Effect of the CTH inhibitor aminooxyacetic acid on metabolites of Helicobacter pylori-infected mouse RAW 264.7 macrophages

RAW 264.7 mouse macrophages were infected with Helicobacter pylori strain PMSS1 for 24 hours, washed, and then kept for 24 hours in fresh medium with antibiotics and extra methionine. This medium either contained 250 µM aminooxyacetic acid (AOAA) or lacked it. AOAA is used here to block cystathionine γ-lyase (CTH), but it reacts with pyridoxal 5'-phosphate and inhibits many enzymes that depend on this cofactor.

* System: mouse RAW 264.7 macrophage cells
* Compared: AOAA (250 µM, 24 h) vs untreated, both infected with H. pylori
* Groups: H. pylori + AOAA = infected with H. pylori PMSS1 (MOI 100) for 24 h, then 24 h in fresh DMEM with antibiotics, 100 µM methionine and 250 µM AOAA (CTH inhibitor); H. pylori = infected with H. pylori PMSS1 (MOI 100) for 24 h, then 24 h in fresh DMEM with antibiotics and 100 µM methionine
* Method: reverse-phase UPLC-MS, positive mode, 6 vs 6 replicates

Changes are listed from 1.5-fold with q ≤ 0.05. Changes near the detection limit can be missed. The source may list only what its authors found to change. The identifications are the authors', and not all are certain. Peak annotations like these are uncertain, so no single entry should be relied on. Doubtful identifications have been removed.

Of 16 compounds tested, 4 were higher and 3 lower in “H. pylori + AOAA” than in “H. pylori”.

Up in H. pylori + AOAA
Glutathione disulfide: 4-fold; CDP-choline: 3.1-fold; gamma-Glu-Cys: 1.8-fold; Spermidine: 1.6-fold.

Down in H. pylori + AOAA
Pyridoxal 5'-phosphate: 6.9-fold; Putrescine: 1.9-fold; Deoxycytidine: 1.9-fold.

Pyridoxal 5'-phosphate itself drops about 7-fold with AOAA, as expected from the inhibitor forming an adduct with this cofactor. Putrescine is lower and spermidine higher, which fits the idea that blocking CTH eases the polyamine imbalance caused by infection. Glutathione disulfide, gamma-glutamylcysteine and CDP-choline rise, moving these cells toward the uninfected state. Because AOAA acts on many pyridoxal phosphate–dependent enzymes, not every change can be credited to CTH.